**Polar metabolites in mature milk of Toggenburg goats (Capra hircus), negative ion mode**

Milk from Toggenburg dairy goats, sampled at least two weeks after kidding, was extracted with cold organic solvent. The extracts were profiled by hydrophilic interaction chromatography and high-resolution mass spectrometry in negative ion mode. This approach captures organic acids, nucleosides, nucleotide sugars and polar lipids.

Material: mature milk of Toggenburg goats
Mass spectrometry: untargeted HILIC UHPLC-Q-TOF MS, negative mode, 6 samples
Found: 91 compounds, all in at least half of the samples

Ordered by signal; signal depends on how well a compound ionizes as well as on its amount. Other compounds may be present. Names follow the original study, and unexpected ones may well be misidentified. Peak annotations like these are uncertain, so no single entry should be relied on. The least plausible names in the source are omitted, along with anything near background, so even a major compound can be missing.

Uridine
Allantoin
Citric acid
Malic acid
UDP-glucose
Palmitic acid
N-Acetylglucosamine 1-phosphate
Inosine
UDP-N-acetylglucosamine
Glycerophosphoethanolamine
4-Pyridoxic acid
Taurine
2-Oxoglutaric acid
Stearic acid
2-Hydroxyglutaric acid
Glutamic acid
GDP-fucose
cis-Aconitic acid
Adenine
Orotic acid
Gluconic acid
Isoleucine
PE 36:3
Glycerol 3-phosphate
Dehydroascorbic acid
GDP-mannose
Benzoic acid
PC 36:3
Galactose 1-phosphate
LPA 18:0
Uric acid
PC 34:2
PI 36:2
Carbamoylaspartic acid
Galactose
PE 36:4
Pentadecanoic acid
3'-Galactosyllactose
PC 36:4
PI 16:0_18:1
Valine
Serine
PE 36:2
PS 18:0_18:2
CDP-ethanolamine
PE 34:2
3-Hydroxybutyric acid
Deoxyinosine
N-Acetylneuraminic acid
CMP
Cholesterol sulfate
Riboflavin
CMP-N-acetylneuraminic acid
Indoxyl sulfate
Ornithine
Phosphoethanolamine
Kynurenic acid
PE 38:5
N2,N2-Dimethylguanosine
LPE 18:1
2-Hydroxyisocaproic acid
PI 38:5
PI 38:4
Proline
PC 34:3
2-Phosphoglyceric acid
Pyridoxal
2-Hydroxybutyric acid
Isobutyrylglycine
Arachidic acid
LPC 18:0
UDP-glucuronic acid
PC 32:2
PE 34:3
Hydroxyphenyllactic acid
N-Acetylglutamic acid
FA 13:0
Pseudouridine
PE 34:1
Dihydroxyacetone phosphate
Disialyllactose
LPE 16:0
PE P-16:0/20:4
Azelaic acid
N-Acetylglucosamine
3-Hydroxyoctanoic acid
Hypotaurine
Ascorbic acid
Deoxycytidine
FA 24:1
PS 18:0_20:4

Citrate ranks high here, just behind uridine and allantoin; it is a major milk anion. Nucleotide sugars (UDP-glucose, UDP-N-acetylglucosamine, GDP-fucose, GDP-mannose), which feed milk glycan synthesis, are well represented, as are galactose and galactose 1-phosphate from the lactose pathway. Ranks reflect ionization as well as abundance.